# Polar metabolites of field-grown Chenopodium album (goosefoot) seeds by positive-mode LC-MS

Mature seeds of one goosefoot (Chenopodium album) accession, a wild relative of quinoa in the amaranth family, were harvested from plants grown in a field trial in Dubai. The seeds were ground and extracted with methanol, methyl-tert-butyl ether and water. The polar phase was analysed by reverse-phase liquid chromatography with high-resolution mass spectrometry in positive ion mode, and compounds were annotated against a library of authentic standards.

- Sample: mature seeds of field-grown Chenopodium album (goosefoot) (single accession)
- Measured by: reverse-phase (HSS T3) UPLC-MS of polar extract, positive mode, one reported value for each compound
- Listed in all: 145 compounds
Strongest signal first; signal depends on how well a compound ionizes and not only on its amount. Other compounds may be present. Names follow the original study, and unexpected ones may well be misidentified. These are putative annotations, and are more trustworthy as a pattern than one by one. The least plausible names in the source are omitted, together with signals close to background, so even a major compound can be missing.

| rank | name |
| --- | --- |
| 1 | Betaine |
| 2 | Rutin |
| 3 | Arginine |
| 4 | Allantoin |
| 5 | Phenylalanine |
| 6 | Adenine |
| 7 | Tyrosine |
| 8 | Guanosine |
| 9 | Proline |
| 10 | Pyroglutamic acid |
| 11 | Adenosine |
| 12 | Isoleucine |
| 13 | Leucine |
| 14 | Glutamic acid |
| 15 | Sucrose |
| 16 | Maltotetraose |
| 17 | Methionine |
| 18 | Raffinose |
| 19 | Valine |
| 20 | 4-Guanidinobutanoic acid |
| 21 | Nicotinic acid |
| 22 | Aspartic acid |
| 23 | Histidine |
| 24 | Glutamine |
| 25 | Lysine |
| 26 | Quercetin 3-O-glucoside-7-O-rhamnoside |
| 27 | Quercetin 3,7-dirhamnoside |
| 28 | Citric acid |
| 29 | N6,N6,N6-Trimethyllysine |
| 30 | Riboflavin |
| 31 | Pipecolic acid |
| 32 | Isoquercitrin |
| 33 | Pro-Ala |
| 34 | Gluconolactone |
| 35 | Serine |
| 36 | Threonine |
| 37 | N-Acetylglucosamine |
| 38 | Quercitrin |
| 39 | Val-Glu |
| 40 | Sphinganine |
| 41 | Nicotinamide |
| 42 | Ferulic acid |
| 43 | Glu-Glu |
| 44 | Hypoxanthine |
| 45 | S-Adenosylhomocysteine |
| 46 | Zeatin |
| 47 | Glycerol 3-phosphate |
| 48 | Ile-Asp |
| 49 | 5-Methylcytosine |
| 50 | Pyridoxal |
| 51 | Pyridoxine |
| 52 | Deoxyadenosine |
| 53 | Methionine sulfoxide |
| 54 | 2-Aminoadipic acid |
| 55 | Val-Asp |
| 56 | Lys-Gly |
| 57 | Arg-Val |
| 58 | Arg-Phe |
| 59 | Quercetin 3-O-rutinoside 7-O-rhamnoside |
| 60 | Gly-Pro |
| 61 | Ornithine |
| 62 | Saccharopine |
| 63 | Val-Asn |
| 64 | Glu-Leu |
| 65 | AMP |
| 66 | Homogentisic acid |
| 67 | Ile-Asn |
| 68 | Inosine |
| 69 | Asn-Ile |
| 70 | Asp-Val |
| 71 | Thr-Val |
| 72 | Phe-Glu |
| 73 | Glu-Ile |
| 74 | Azelaic acid |
| 75 | Thymidine |
| 76 | Tyr-Gln |
| 77 | NADP+ |
| 78 | Glu-Trp |
| 79 | Phe-Gln |
| 80 | Trp-Glu |
| 81 | Ser-Pro |
| 82 | Thr-Leu |
| 83 | Thr-Trp |
| 84 | Gly-Ile |
| 85 | Ser-Ile |
| 86 | Lys-Phe |
| 87 | Phe-Val |
| 88 | Ile-Gln |
| 89 | Trp-Asp |
| 90 | ADP |
| 91 | Gly-Ala |
| 92 | Val-Leu |
| 93 | Sinapic acid |
| 94 | Thr-Ile |
| 95 | Ile-Ser |
| 96 | Val-Phe |
| 97 | Tyr-Tyr |
| 98 | Gly-Trp |
| 99 | His-Trp |
| 100 | Ile-Leu |
| 101 | Tyr-Val |
| 102 | Lys-Trp |
| 103 | Asp-Pro |
| 104 | Ile-Arg |
| 105 | Ile-Ile |
| 106 | Thr-Phe |
| 107 | Ala-Leu |
| 108 | Val-Ile |
| 109 | Ala-Val |
| 110 | Ile-Val |
| 111 | CAR 2:0 |
| 112 | Tyr-Ser |
| 113 | Gln-Leu |
| 114 | Leu-Asn |
| 115 | Suberic acid |
| 116 | Tyr-Ile |
| 117 | Aminopimelic acid |
| 118 | Leu-Tyr |
| 119 | Tyr-Arg |
| 120 | Pro-Met |
| 121 | Tyr-Asn |
| 122 | Ala-Ile |
| 123 | UMP |
| 124 | Sinapaldehyde |
| 125 | Val-Tyr |
| 126 | Ile-Thr |
| 127 | Asn-Val |
| 128 | Asn-Pro |
| 129 | Tyr-Met |
| 130 | Leu-Ile |
| 131 | Gln-Trp |
| 132 | Ala-Phe |
| 133 | Phe-Thr |
| 134 | Phe-Ile |
| 135 | Pro-Ile |
| 136 | Ile-Trp |
| 137 | Thr-Met |
| 138 | Glu-Pro |
| 139 | Asn-Phe |
| 140 | Tyr-Phe |
| 141 | Val-Met |
| 142 | Lys-Met |
| 143 | Pro-Phe |
| 144 | Met-Arg |
| 145 | Met-Phe |

Glycine betaine gives the strongest signal by a wide margin, which fits the well-known accumulation of this osmolyte in the amaranth family. Quercetin glycosides are prominent, led by rutin and joined by isoquercitrin, quercitrin and several di- and triglycosides, together with free amino acids such as arginine and phenylalanine and the nitrogen-storage compound allantoin. Positive-mode signal depends strongly on how readily each compound ionizes, so the ranking reflects detector response and not actual amounts.